# Untargeted metabolites in the hippocampus of young mice given an olive oil vehicle

Hippocampi were taken from young mice that received olive oil, the vehicle control in a study of how aging, gut bacteria and the sesame lignan sesaminol affect cognition. Extracts were profiled by reversed-phase LC-MS in positive ion mode, and metabolites were annotated by accurate mass and fragment spectra. The hippocampus is a forebrain region central to learning and memory.

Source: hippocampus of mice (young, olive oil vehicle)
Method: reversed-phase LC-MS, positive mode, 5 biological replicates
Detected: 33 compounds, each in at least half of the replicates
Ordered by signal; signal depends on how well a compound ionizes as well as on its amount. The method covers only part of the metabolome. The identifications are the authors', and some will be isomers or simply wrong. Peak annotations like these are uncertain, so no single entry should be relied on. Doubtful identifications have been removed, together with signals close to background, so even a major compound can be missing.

rank	name
1	Hypoxanthine
2	Phosphocholine
3	Glutamine
4	Methionine sulfoxide
5	Nicotinamide
6	Carnitine
7	Taurine
8	Arginine
9	Leucine
10	GABA
11	Methionine
12	SM 18:1;O2/16:0
13	Lysine
14	Glycerophosphocholine
15	Cytosine
16	Phosphocreatine
17	N-Acetylneuraminic acid
18	Spermidine
19	Serine
20	1-Methylhistidine
21	Citrulline
22	ADP
23	5-Hydroxyindoleacetic acid
24	Acetylcholine
25	Glucose 6-phosphate
26	UDP-N-acetylgalactosamine
27	UDP
28	Ornithine
29	Thiamine
30	Phenylalanine
31	Thiamine pyrophosphate
32	Spermine
33	NADP+

Neurotransmitter-related compounds are detected, including GABA, acetylcholine and 5-hydroxyindoleacetic acid, the main breakdown product of serotonin. Choline-containing membrane lipids and their metabolites (phosphocholine, glycerophosphocholine, a sphingomyelin) and the energy buffer phosphocreatine also appear. Methionine sulfoxide can form partly by oxidation during sample handling.